**Surface soil metabolites in karst brushwood versus grassland, southern China**

Surface soil (0–10 cm) was sampled from plots at two stages of natural secondary succession on karst in Guangxi, southern China: grassland, the earliest stage, and brushwood (shrubland) dominated by shrubs such as Cipadessa baccifera and Alchornea trewioides. Each sample pools five cores from one plot, sieved to remove visible roots and stones. Small molecules were extracted with methanol–water and profiled by untargeted reversed-phase LC-MS/MS in positive ion mode.

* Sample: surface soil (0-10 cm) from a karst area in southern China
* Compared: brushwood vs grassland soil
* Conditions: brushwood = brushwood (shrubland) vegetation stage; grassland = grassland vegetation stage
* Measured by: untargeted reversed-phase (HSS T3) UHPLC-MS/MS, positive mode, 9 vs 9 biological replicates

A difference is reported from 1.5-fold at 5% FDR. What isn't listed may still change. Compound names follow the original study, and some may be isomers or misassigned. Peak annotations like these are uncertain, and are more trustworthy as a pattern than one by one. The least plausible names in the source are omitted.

Of 22 compounds tested, 1 was higher and 2 lower in “brushwood” than in “grassland”.

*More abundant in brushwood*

| molecule | fold change | same direction in | q |
| --- | --- | --- | --- |
| Glutamic acid | 2.7-fold | 9/9 | 0.005 |

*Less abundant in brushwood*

| name | fold change | same direction in | q |
| --- | --- | --- | --- |
| LPE 16:0 | 1.7-fold | 9/9 | 0.01 |
| LPC 16:0 | 1.5-fold | 9/9 | 0.006 |

Glutamic acid is higher in brushwood soil, while two palmitoyl (16:0) lysophospholipids, LPE and LPC, are lower. Soil lysophospholipids come from the membranes of microbes, fine roots and soil fauna, so they reflect living and recently dead biomass as well as soil chemistry.